== Hercynine ==

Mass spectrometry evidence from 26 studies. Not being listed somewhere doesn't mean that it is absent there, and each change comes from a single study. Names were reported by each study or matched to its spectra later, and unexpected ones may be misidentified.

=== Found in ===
  blood (Homo sapiens)	6 studies
  red blood cells (Homo sapiens)	3 studies
  blood plasma (Homo sapiens)	3 studies
  blood serum (Mus musculus)	3 studies
  cultured cells (Schizosaccharomyces pombe)	3 studies
  feces (Homo sapiens)	2 studies
  fruiting body (Auricularia heimuer)	1 study
  mycelium (Fusarium oxysporum)	1 study
  liver (Homo sapiens)	1 study
  blood serum (Homo sapiens)	1 study
  colon (Macaca fascicularis)	1 study
  feces (Mus musculus)	1 study
  intestine (Mus musculus)	1 study
  liver (Mus musculus)	1 study
  cultured cells (Mycolicibacterium smegmatis)	1 study
  blood serum (Rattus norvegicus)	1 study
  cultured cells (Streptomyces virginiae)	1 study
  cecal content (Sus scrofa)	1 study
  heart (Sus scrofa)	1 study
  larva (Thitarodes xiaojinensis with Ophiocordyceps sinensis)	1 study

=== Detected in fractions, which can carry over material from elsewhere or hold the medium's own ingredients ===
  red blood cells, erythrocytes (Homo sapiens)	1 study

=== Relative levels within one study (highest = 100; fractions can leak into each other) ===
  Homo sapiens: red blood cells 100, blood 69, blood plasma 13
  Homo sapiens: red blood cells 100, blood 59, blood plasma 2

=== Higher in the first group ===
  0.02% glucose (starvation) vs 2% glucose, in Schizosaccharomyces pombe 972 h- cells grown in EMM2 minimal medium: 2.7-fold (n=3)
  0.03% glucose vs 2% glucose, in Schizosaccharomyces pombe 972 h- cells grown in EMM2 minimal medium: 5-fold (n=3)
  0.04% glucose vs 2% glucose, in Schizosaccharomyces pombe 972 h- cells grown in EMM2 minimal medium: 5.9-fold (n=3)
  0.08% glucose vs 2% glucose, in Schizosaccharomyces pombe 972 h- cells grown in EMM2 minimal medium: 2.2-fold (n=3)
  0.1% glucose vs 2% glucose, in Schizosaccharomyces pombe 972 h- cells grown in EMM2 minimal medium: 1.5-fold (n=3)

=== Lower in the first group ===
  0% glucose (fasting) vs 2% glucose, in Schizosaccharomyces pombe 972 h- cells grown in EMM2 minimal medium: 7.8-fold (n=3)

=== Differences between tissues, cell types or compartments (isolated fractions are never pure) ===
  plasma vs whole blood, in Homo sapiens: 8.2-fold lower (n=4)
  red blood cells vs plasma, after 10 h fasting, in Homo sapiens: 9.9-fold higher (n=4)
  red blood cells vs plasma, in Homo sapiens: 5.7-fold higher (n=3)
  red blood cell fraction vs plasma, in Homo sapiens: 31-fold higher (n=4)